# Metabolites annotated in jejunal contents of yaks (Bos grunniens)

Jejunal contents were collected from adult male yaks at the end of a feeding trial in which animals received either a basal diet or the basal diet plus a supplement derived from microbial fermentation. Extracts were profiled by untargeted reverse-phase liquid chromatography with high-resolution tandem mass spectrometry in positive and negative ion modes. Compounds were annotated against spectral and metabolite databases, and the names here cover both diets together.

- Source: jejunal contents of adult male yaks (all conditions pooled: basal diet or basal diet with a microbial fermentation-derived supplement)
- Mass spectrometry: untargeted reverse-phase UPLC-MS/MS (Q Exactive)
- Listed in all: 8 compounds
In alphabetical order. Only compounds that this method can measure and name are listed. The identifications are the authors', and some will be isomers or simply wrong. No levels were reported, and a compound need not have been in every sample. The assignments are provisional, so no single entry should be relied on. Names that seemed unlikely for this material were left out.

- 3-(3-Hydroxyphenyl)propanoic acid
- Deoxycarnitine
- Hydroxyphenyllactic acid
- Hyp-Ala
- Pro-Phe
- Spermine
- Succinic acid
- Ursodeoxycholic acid

The annotations mix host-derived and microbially derived compounds expected in small-intestinal contents. They include the bile acid ursodeoxycholic acid, the polyamine spermine, succinic acid, short dipeptides, and aromatic acids such as 3-(3-hydroxyphenyl)propanoic acid and hydroxyphenyllactic acid that gut bacteria commonly produce. No amounts were reported, so the list says nothing about relative abundance.